Butyrylglycine

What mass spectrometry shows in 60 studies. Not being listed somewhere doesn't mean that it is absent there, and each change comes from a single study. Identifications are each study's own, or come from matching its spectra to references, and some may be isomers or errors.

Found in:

- blood serum (Mus musculus); 18 studies
- liver (Mus musculus); 6 studies
- blood plasma (Homo sapiens); 5 studies
- feces (Mus musculus); 4 studies
- feces (Homo sapiens); 3 studies
- blood plasma (Mus musculus); 3 studies
- blood serum (Rattus norvegicus); 3 studies
- blood serum (Homo sapiens); 2 studies
- gastrocnemius muscle (Mus musculus); 2 studies
- blood plasma (Rattus norvegicus); 2 studies
- milk (Bos taurus); 1 study
- blood plasma (Capra hircus); 1 study
- rumen fluid (Capra hircus); 1 study
- blood serum (Capra hircus); 1 study
- urine (Homo sapiens); 1 study
- anterior insular cortex (Macaca fascicularis); 1 study
- parietal cortex (Macaca fascicularis); 1 study
- primary visual cortex (Macaca fascicularis); 1 study
- heart left ventricle (Mus musculus); 1 study
- lung (Mus musculus); 1 study
- colonic contents (Mus musculus); 1 study
- kidney (Mus musculus); 1 study
- prostate (Mus musculus); 1 study
- placenta (Mus musculus); 1 study
- fetal serum (Mus musculus); 1 study
- quadriceps muscle (Mus musculus); 1 study
- longissimus dorsi muscle (Ovis aries); 1 study
- blood serum (Ovis aries); 1 study
- cecal content (Rattus norvegicus); 1 study
- urine (Rattus norvegicus); 1 study
- kidney (Rattus norvegicus); 1 study

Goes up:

- high-fat diet vs standard diet, wild type [blood serum of adult male C57BL/6J mice]: 3× (n=4)
- high-fat diet vs standard diet, NQO1 transgenic [blood serum of adult male C57BL/6J mice]: 4.9× (n=5)
- calorie restriction (fasted overnight) vs ad libitum feeding (not fasted) [blood serum of 87-week-old female C57BL/6J mice]: 4.7× (n=8)
- calorie restriction in two meals (fasted overnight) vs ad libitum feeding (not fasted) [blood serum of 87-week-old female C57BL/6J mice]: 3.9× (n=8)
- 4 h time-restricted feeding (fasted overnight) vs ad libitum feeding (not fasted) [blood serum of 87-week-old female C57BL/6J mice]: 3.3× (n=7)
- 8 h time-restricted feeding (fasted overnight) vs ad libitum feeding (not fasted) [blood serum of 87-week-old female C57BL/6J mice]: 2.6× (n=7)
- postnatal day 56 vs postnatal day 21, vehicle-treated [liver of C57BL/6 mice]: 2× (n=6)

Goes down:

- myocardial ischemia-reperfusion (infarct border zone) vs sham [left ventricular myocardium of male C57BL/6J mice]: 1.9× (n=8)